Fecal metabolites of L-NAME/high-salt hypertensive versus normotensive mice

Hypertension was induced in mice by the nitric oxide synthase inhibitor L-NAME in drinking water, followed by a high-salt diet. These mice were then gavaged daily with buffer for several weeks. Their colonic feces were compared with those of normotensive mice on a normal diet, using reverse-phase LC-MS in positive ion mode.

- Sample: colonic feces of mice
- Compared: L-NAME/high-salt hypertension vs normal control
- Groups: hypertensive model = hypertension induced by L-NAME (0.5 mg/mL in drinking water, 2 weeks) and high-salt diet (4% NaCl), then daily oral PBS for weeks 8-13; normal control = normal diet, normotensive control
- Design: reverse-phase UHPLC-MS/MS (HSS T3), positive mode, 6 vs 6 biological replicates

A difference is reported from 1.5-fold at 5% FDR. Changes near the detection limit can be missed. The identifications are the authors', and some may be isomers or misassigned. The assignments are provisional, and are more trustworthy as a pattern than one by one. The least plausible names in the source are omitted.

Of 54 compounds tested, 6 were higher and 4 lower in “hypertensive model” than in “normal control”.

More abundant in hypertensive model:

| compound | factor | same direction in |
| --- | --- | --- |
| Stercobilin | 18-fold | 6/6 |
| Stercobilinogen | 8-fold | 6/6 |
| N1-Acetylspermidine | 2.7-fold | 6/6 |
| Thymidine | 2.3-fold | 6/6 |
| 12-Ketodeoxycholic acid | 2.1-fold | 6/6 |
| Palmitoylethanolamide | 2-fold | 6/6 |

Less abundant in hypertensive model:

| metabolite | factor | same direction in |
| --- | --- | --- |
| LPC 20:4 | 4.1-fold | 6/6 |
| Inosine | 2.8-fold | 6/6 |
| Kynurenic acid | 2.8-fold | 6/6 |
| Cytidine | 2.6-fold | 6/6 |

The largest increases are in stercobilin and stercobilinogen, which are products of bacterial reduction of bile pigments. Lower levels of the nucleosides inosine and cytidine, of kynurenic acid and of arachidonoyl lysophosphatidylcholine accompany them, while thymidine is higher. The hypertensive mice also differ from the controls in diet and daily gavage handling, not only in blood pressure.